Liver bile acids of male C57BL/6J mice fed a high-fat diet or chow for 12 weeks

Male C57BL/6J mice were fed either standard chow or a 60%-fat diet (D12492) for 12 weeks. Liver bile acids were then quantified by targeted liquid chromatography–tandem mass spectrometry after an overnight fast. Mouse liver converts chenodeoxycholic acid into muricholic acids by 6-hydroxylation. These are mostly stored as taurine conjugates and are a major part of the mouse bile acid pool.

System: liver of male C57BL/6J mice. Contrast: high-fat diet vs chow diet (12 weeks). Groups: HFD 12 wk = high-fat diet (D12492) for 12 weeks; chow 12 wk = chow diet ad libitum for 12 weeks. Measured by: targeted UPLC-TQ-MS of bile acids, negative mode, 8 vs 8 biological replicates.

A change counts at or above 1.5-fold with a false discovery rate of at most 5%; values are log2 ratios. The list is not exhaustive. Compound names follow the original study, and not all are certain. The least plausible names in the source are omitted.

Of 27 compounds compared, 1 was higher and 3 lower in “HFD 12 wk” than in “chow 12 wk”.

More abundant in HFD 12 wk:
compound	log2 fold change	consistent replicates
Taurochenodeoxycholic acid	+0.8	8/8

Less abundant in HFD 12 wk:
compound	log2 fold change	consistent replicates
Tauro-beta-muricholic acid	-2.6	8/8
Tauro-omega-muricholic acid	-1.4	8/8
Tauro-alpha-muricholic acid	-1.1	8/8

Three taurine-conjugated muricholic acids (β, ω and α) are lower on the high-fat diet, the β form most strongly. Taurochenodeoxycholic acid, the conjugate of their precursor, is modestly higher. Liver extracts include some blood.